**Metabolites in leaves compared with roots of Oldenlandia diffusa**

Oldenlandia diffusa (also called Hedyotis diffusa) is a small herb in the coffee family, Rubiaceae, and is used in traditional Chinese medicine. Plants grown in a medicinal herb plantation were harvested while flowering and separated into leaves and roots, with each sample pooling tissue from several plants. Freeze-dried extracts were profiled with a targeted LC-MS/MS panel that covers plant specialised metabolites, including the iridoid glycosides and anthraquinones typical of the family.

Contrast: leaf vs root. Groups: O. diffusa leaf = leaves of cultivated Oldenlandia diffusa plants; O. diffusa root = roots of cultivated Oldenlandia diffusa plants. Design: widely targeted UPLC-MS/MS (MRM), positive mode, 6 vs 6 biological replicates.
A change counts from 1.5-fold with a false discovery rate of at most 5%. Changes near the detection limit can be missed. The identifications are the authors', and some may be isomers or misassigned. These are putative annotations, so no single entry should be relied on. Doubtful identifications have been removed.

Of 30 compounds compared, 11 were higher and 12 lower in “O. diffusa leaf” than in “O. diffusa root”.

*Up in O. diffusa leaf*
Geniposide: 45-fold
Luteolin 7-glucoside (tentative): 25-fold
Asperuloside: 3.5-fold
Tyramine: 2.2-fold
1-Hydroxy-2-methylanthraquinone (tentative): 1.9-fold
N-Acetylputrescine: 1.7-fold
Agmatine: 1.5-fold

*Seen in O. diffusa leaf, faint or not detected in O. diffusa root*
Neochlorogenic acid: 6/6 replicates
6-Methoxygeniposidic acid: 6/6 replicates
Putrescine: 6/6 replicates
Cyanidin 3-glucoside: 6/6 replicates

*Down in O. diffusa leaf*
1,3-Dihydroxy-2-methoxymethyl-9,10-anthraquinone (tentative): 220-fold
1-Hydroxy-3-methoxyanthraquinone: 86-fold
Carnitine: 32-fold
4-Hydroxycinnamic acid: 11-fold
Scopoletin (tentative): 7.3-fold
Methylasperuloside: 4.5-fold
Betaine: 4.1-fold
10-Dehydrogeniposide: 3.8-fold
Pipecolic acid: 3.1-fold
Nicotianamine: 3-fold
2-Aminoadipic acid: 1.8-fold
Caffeylscandoside: 1.7-fold

The iridoid geniposide was much higher in leaves, and cyanidin 3-glucoside and putrescine were detected only there. The clearest root signature is a group of methoxylated anthraquinones, together with betaine, carnitine and pipecolic acid. Two of the anthraquinone names are tentative assignments.